**N-Acetylhomocitrulline**

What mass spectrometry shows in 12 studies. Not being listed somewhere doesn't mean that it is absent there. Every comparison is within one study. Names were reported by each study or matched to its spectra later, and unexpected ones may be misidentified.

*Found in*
- blood serum (Mus musculus) — 3 studies
- urine (Homo sapiens) — 2 studies
- feces (Homo sapiens) — 2 studies
- colostrum (Homo sapiens) — 1 study
- cecal contents (Mus musculus) — 1 study
- blood plasma (Mus musculus) — 1 study
- fetal serum (Mus musculus) — 1 study
- liver (Mus musculus) — 1 study
- feces (Mus musculus) — 1 study
- cecal content (Rattus norvegicus) — 1 study
- blood serum (Rattus norvegicus) — 1 study

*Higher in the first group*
- postnatal day 56 vs postnatal day 21, vehicle-treated, in liver of C57BL/6 mice: 1.8× (n=6)